## Baseline leaf metabolite differences between Arabidopsis thaliana ino80 mutant and wild type (positive ion mode)

INO80 is the ATPase of a chromatin-remodelling complex that moves nucleosomes and affects transcription of many genes, including hormone-responsive ones. Mutant plants lacking INO80 function resist the necrotrophic fungus Botrytis cinerea better than wild type. This comparison uses leaves taken at the time of spore inoculation, before infection develops, analysed by untargeted reverse-phase LC-MS/MS in positive ion mode.

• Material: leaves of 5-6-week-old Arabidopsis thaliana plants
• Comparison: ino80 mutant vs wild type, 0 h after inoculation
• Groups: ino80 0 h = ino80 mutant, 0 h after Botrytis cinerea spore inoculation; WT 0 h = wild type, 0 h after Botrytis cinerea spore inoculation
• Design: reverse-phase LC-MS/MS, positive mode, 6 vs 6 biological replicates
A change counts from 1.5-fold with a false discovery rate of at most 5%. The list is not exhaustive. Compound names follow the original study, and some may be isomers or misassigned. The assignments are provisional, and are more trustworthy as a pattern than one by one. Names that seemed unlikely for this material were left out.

Of 92 compounds compared, 7 were higher and 5 lower in “ino80 0 h” than in “WT 0 h”.

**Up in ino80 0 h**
name	fold change	same direction in
Arginine	2.7×	6/6
Pipecolic acid	1.9×	6/6
Glutamine	1.8×	6/6
AMP	1.7×	6/6
Indole-3-carboxylic acid	1.7×	6/6
12-OPDA	1.6×	6/6
4-Hydroxycinnamic acid	1.6×	6/6

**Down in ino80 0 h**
metabolite	fold change	same direction in
Glycerophosphocholine	2.8×	6/6
Jasmonic acid	2.5×	6/6
Dehydroascorbic acid	2.3×	6/6
Ascorbigen	1.6×	6/6
Tyrosine	1.6×	6/6

Pipecolic acid, an immune signal linked to systemic acquired resistance, is higher in the mutant, as are arginine, glutamine and AMP. The jasmonate branch diverges: the precursor 12-OPDA is higher while jasmonic acid itself is lower. Dehydroascorbic acid and ascorbigen, an indole glucosinolate-derived adduct of ascorbate, are both lower.